## Extracellular metabolites of an engineered succinate-producing Saccharomyces cerevisiae strain versus wild type

The producer derives from a model-designed chassis lacking SER3 and SER33 (serine biosynthesis, so the strain needs glycine) and ZWF1, the first enzyme of the oxidative pentose phosphate pathway, plus a TCA cycle disruption intended to make the cells secrete succinate. It was grown in glucose minimal medium with added glycine, the wild type without, and culture supernatants were compared by targeted GC-MS.

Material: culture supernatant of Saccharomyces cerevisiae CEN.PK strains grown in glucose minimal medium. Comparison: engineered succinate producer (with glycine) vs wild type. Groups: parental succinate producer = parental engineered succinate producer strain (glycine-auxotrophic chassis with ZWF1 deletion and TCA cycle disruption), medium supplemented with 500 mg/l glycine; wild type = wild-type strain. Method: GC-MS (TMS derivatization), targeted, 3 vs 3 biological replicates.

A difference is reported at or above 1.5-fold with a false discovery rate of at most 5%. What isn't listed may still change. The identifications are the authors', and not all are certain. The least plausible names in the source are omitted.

Of 16 compounds compared, 3 were higher and 1 lower in “parental succinate producer” than in “wild type”.

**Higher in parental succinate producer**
  Ornithine — 7.5x, 3/3 agree, q=0.0008
  2-Oxoglutaric acid — 3.3x, 3/3 agree, q=0.03

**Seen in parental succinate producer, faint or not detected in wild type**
  Succinic acid — 3/3 replicates

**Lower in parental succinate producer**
  Putrescine — 1.6x, 3/3 agree, q=0.009

Succinic acid is detected only in the producer's supernatant, as the design intends. Ornithine and 2-oxoglutaric acid are raised and putrescine slightly lowered. Only the producer received glycine, so some differences may stem from the medium.